## Leaf metabolites of Chimonobambusa quadrangularis seedlings inoculated with Funneliformis mosseae versus non-inoculated, under severe drought

Bamboo seedlings (Chimonobambusa quadrangularis) were either inoculated with the arbuscular mycorrhizal fungus Funneliformis mosseae or left uninoculated, then exposed to severe drought before their leaves were sampled. Arbuscular mycorrhizal fungi colonize roots and exchange mineral nutrients and water for plant carbon, and they are often reported to improve drought tolerance. Leaf extracts were analysed by untargeted reversed-phase LC-MS/MS in positive-ion mode.

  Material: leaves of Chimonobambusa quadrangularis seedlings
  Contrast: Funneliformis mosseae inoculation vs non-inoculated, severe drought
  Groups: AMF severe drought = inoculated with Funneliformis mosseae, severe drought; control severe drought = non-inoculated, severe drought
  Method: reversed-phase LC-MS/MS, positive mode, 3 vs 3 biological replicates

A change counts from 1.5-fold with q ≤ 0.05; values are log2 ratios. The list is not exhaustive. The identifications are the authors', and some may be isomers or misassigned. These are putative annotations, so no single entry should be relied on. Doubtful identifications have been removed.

Of 106 compounds compared, none was higher and 1 lower in “AMF severe drought” than in “control severe drought”.

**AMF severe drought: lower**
Anthranilic acid: -2.3, 3/3 agree.

Anthranilic acid passes the threshold and is lower in inoculated plants. Anthranilic acid is an intermediate on the tryptophan branch of the shikimate pathway. Because it is a single compound from an untargeted survey, it should not be read as evidence of a broader pathway change.